# Dihydrocaffeic acid sulfate

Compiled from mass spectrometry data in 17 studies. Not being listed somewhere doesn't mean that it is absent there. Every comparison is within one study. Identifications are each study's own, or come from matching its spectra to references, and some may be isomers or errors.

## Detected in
blood plasma (Homo sapiens) [7 studies]
blood serum (Homo sapiens) [4 studies]
blood serum (Mus musculus) [4 studies]
urine (Homo sapiens) [2 studies]
feces (Homo sapiens) [1 study]
cecal contents (Mus musculus) [1 study]
blood plasma (Mus musculus) [1 study]
placenta (Mus musculus) [1 study]